# PE 16:1_16:1

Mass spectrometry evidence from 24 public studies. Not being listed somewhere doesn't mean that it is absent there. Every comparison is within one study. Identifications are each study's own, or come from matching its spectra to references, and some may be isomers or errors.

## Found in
cultured cells (Pseudomonas aeruginosa)  2 studies
cultured cells (Acidithiobacillus ferrooxidans)  1 study
embryo (Anopheles gambiae)  1 study
cultured cells (Candida albicans)  1 study
cultured cells (Candida glabrata)  1 study
whole adult (Drosophila melanogaster)  1 study
HL-60 cells (Homo sapiens)  1 study
HEK293T cells (Homo sapiens)  1 study
A549 cells (Homo sapiens)  1 study
A549 cells (Homo sapiens with Alphainfluenzavirus influenzae)  1 study
H1975 cells (Homo sapiens)  1 study
Ramos cells (Homo sapiens)  1 study
saliva (Homo sapiens)  1 study
HepG2 cells (Homo sapiens)  1 study
cultured cells (Komagataella phaffii)  1 study
cultured cells (Mycolicibacterium smegmatis)  1 study
cultured cells (Proteus mirabilis)  1 study
cultured cells (Pseudomonas umsongensis)  1 study
cultured cells (Salmonella enterica)  1 study
cultured cells (Yarrowia lipolytica)  1 study

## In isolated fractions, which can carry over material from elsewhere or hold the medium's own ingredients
flight muscle, mitochondria (Drosophila melanogaster)  1 study
cultured cells, outer membrane vesicles (Escherichia coli)  1 study
cultured cells, membranes (Escherichia coli)  1 study
cultured cells, membranes (Fusobacterium nucleatum)  1 study
cultured cells, membranes (Fusobacterium varium)  1 study
cultured cells, extracellular vesicles (Shewanella oneidensis)  1 study

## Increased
palmitate (0.25 mM, 24 h) vs untreated, in human HepG2 hepatoma cells: 1.9x (n=3)

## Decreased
pvdA deletion vs wild type, both grown with 2.0 mg/L cadmium, in cells of Pseudomonas umsongensis strain CR14: 2.1x (n=6)
oligomycin (1 µM overnight) vs untreated, wild type, in human Ramos Burkitt lymphoma cells: 1.8x (n=4)